**Metabolite differences between sarafloxacin-resistant and susceptible Salmonella Typhimurium (HILIC LC-MS, negative mode)**

Sarafloxacin is a veterinary fluoroquinolone that traps DNA gyrase and topoisomerase IV on DNA and so blocks replication. A resistant line was evolved from Salmonella Typhimurium strain CICC21484 by repeated passage in rising sarafloxacin concentrations. A control line was passaged in the same way without drug. Both were grown in LB broth to exponential phase and extracted for polar metabolite profiling in negative ion mode.

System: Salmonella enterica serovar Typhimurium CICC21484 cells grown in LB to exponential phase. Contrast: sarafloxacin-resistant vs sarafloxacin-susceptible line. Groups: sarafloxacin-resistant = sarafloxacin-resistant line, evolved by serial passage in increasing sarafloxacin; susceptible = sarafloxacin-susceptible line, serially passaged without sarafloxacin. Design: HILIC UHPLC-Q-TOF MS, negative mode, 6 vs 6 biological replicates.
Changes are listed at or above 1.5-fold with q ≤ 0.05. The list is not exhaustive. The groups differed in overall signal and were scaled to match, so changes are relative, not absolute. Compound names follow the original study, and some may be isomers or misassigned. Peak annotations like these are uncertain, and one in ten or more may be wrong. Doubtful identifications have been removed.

Of 72 compounds tested, 3 were higher and 2 lower in “sarafloxacin-resistant” than in “susceptible”.

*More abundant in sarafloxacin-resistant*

| Name | Fold change | Consistent replicates |
| --- | --- | --- |
| Glyceric acid | 2.5x | 6/6 |
| Glutamine | 1.6x | 6/6 |
| Palmitoleic acid | 1.5x | 6/6 |

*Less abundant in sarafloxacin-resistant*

| Name | Fold change | Consistent replicates |
| --- | --- | --- |
| Glutathione | 3.5x | 6/6 |
| UMP | 1.8x | 6/6 |

Glutathione is 3.5-fold lower in the resistant line and UMP is also lower, while glyceric acid, glutamine and palmitoleic acid are higher. The comparison is between one evolved resistant lineage and one parallel-passaged control, so some differences may come from other mutations picked up during passage rather than from resistance itself.